== Positive-mode metabolite profile of control-sgRNA NCI-H28 human pleural mesothelioma cells ==

These are NCI-H28 human pleural mesothelioma cells carrying a non-targeting control guide RNA. They are the reference for knocking out the tumour suppressor NF2, whose product merlin restrains the growth-promoting coactivator YAP through Hippo signalling. Cell extracts were analysed by LC-MS/MS in positive ionisation mode.

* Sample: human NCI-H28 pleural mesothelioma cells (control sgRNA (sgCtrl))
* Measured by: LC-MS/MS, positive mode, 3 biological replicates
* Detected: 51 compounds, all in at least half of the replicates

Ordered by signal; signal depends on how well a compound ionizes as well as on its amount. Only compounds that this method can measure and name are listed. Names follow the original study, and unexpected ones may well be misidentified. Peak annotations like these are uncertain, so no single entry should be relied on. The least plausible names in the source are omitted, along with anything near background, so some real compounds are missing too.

Creatine; CAR 2:0; PC 16:0_16:1; Glutamic acid; Phosphocholine; gamma-Glu-Cys; Carnitine; SM 34:1;O2; Spermidine; Cytidine; S-Adenosylhomocysteine; Threonine; Pyridoxal; Leu-Ala.
Thr-Leu; LPC O-18:1; gamma-Glu-Leu; CAR 18:1; CAR 16:0; NAD+; CAR 3:0; PE O-16:1_20:4; N6-Acetyllysine; Xanthine; LPC O-18:0; Fructose 1,6-bisphosphate; CDP-choline; Pyridoxal 5'-phosphate.
Dimethylarginine; Phosphoenolpyruvic acid; Deoxyuridine; CAR 18:0; 2-Phosphoglyceric acid; 5'-Methylthioadenosine; CAR 6:0; gamma-Glu-Glu; NADP+; S-Adenosylmethionine; CAR 18:2; Glutathione; dTMP; Cysteine.
gamma-Glu-Gln; S-Lactoylglutathione; CAR 14:1; CAR 10:0; Phosphoethanolamine; Hypotaurine; Cysteine-glutathione disulfide; Leu-Pro; CAR 16:1.

Creatine and acetylcarnitine lead the list, followed by a phosphatidylcholine, glutamate and phosphocholine. Several gamma-glutamyl dipeptides appear alongside gamma-glutamylcysteine and glutathione, which reflects glutathione synthesis and turnover. Signal depends on how well each compound ionises, so ranks across classes are approximate.